**TG 18:2_36:5**

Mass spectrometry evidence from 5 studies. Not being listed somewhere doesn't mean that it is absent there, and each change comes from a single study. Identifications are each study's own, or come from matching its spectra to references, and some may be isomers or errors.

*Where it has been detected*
786-O xenograft tumor (Homo sapiens with Mus musculus) [1 study]
blood serum (Homo sapiens) [1 study]
blood plasma (Homo sapiens) [1 study]
EO771 cells (Mus musculus) [1 study]

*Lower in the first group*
lymphatic endothelial cell ablation (Lyve1-DTA) vs Lyve1-tdTomato control, both after tooth extraction [upper jaw bone around the first molar extraction site of 10-week-old mice]: 4.1x (n=6)